== Metabolites detected in human serum from orthopedic patients with and without periprosthetic joint infection by positive-mode HILIC LC-MS/MS ==

This survey covers serum from orthopedic patients, including people having revision surgery for an infected joint prosthesis and people without joint infection. Metabolites were extracted with cold methanol–acetonitrile and analysed by untargeted hydrophilic-interaction LC-MS/MS in positive ion mode. Compounds were annotated by accurate mass and MS/MS spectral matching to standards and libraries. Samples from both groups are pooled here, and the list shows presence only, without amounts.

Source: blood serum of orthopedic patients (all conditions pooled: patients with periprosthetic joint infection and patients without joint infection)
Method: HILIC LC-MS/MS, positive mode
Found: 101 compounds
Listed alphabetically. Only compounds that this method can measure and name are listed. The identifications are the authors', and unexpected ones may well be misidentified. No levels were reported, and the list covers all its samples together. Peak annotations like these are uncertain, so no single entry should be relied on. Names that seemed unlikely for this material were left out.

1-Methylhistidine
1-Methylnicotinamide
12,13-DiHOME
5'-Methylthioadenosine
7-Methylguanine
Acetaminophen
Adenine
Adenosine
ADMA
Ala-Leu
Alanine
AMP
Arginine
Aspartic acid
Betaine
Biliverdin
CAR 10:0
CAR 10:1
CAR 12:0
CAR 14:0
CAR 14:2
CAR 16:0
CAR 16:1
CAR 18:1
CAR 2:0
CAR 3:0
CAR 4:0
CAR 4:0;OH
CAR 5:0
CAR 5:0;OH
CAR 6:0
CAR 8:0
Carnitine
Cefazolin
Cer 18:1;O2/16:0
Choline
Citrulline
Cotinine
Creatine
Creatinine
Cysteine-glutathione disulfide
Ergothioneine
Glycerophosphocholine
Histidine
Hypoxanthine
Kynurenine
Leu-Ile
Leucine
LPC 16:0
LPC 16:1
LPC 18:1
LPC 18:2
LPC 18:3
LPC 20:4
LPC 22:5
LPC 22:6
LPC O-16:0
LPC O-18:0
LPE 18:0
LPI 18:0
Methylimidazoleacetic acid
N-Lactoyl-phenylalanine
N1-Methyl-2-pyridone-5-carboxamide
N2,N2-Dimethylguanosine
N6,N6,N6-Trimethyllysine
Nicotinamide
Ornithine
PC 16:0_16:1
PC 16:0_18:2
PC 18:0_18:2
PC O-16:0/18:1
PE 16:0_18:1
PE 16:0_22:6
PE 18:0_18:2
PE P-18:0/18:1
Phe-Asp
Phe-Val
Phenylacetylglutamine
Phenylalanine
Phosphocholine
PI 18:0_18:2
Pipecolic acid
Pro-Hyp
Pro-Pro
Pro-Val
S1P 18:1;O2
SM 18:1;O2/18:0
SM 18:1;O2/18:1
SM 18:1;O2/20:0
SM 18:1;O2/22:0
SM 34:1;O2
Sphingosine
Stachydrine
Thr-Val
Threonine
Trigonelline
Trimethylamine N-oxide
Uridine
Urocanic acid
Val-Ala
Val-Leu

Positive mode picks up basic and zwitterionic compounds well: amino acids, a long series of acylcarnitines from acetyl- to C18, choline-containing lipids (lysophosphatidylcholines, phosphatidylcholines, sphingomyelins), and small dipeptides. Several names point to exposures rather than endogenous metabolism, including cefazolin, a cephalosporin commonly given around orthopedic surgery, acetaminophen, cotinine from tobacco, and dietary compounds such as trigonelline, stachydrine and ergothioneine.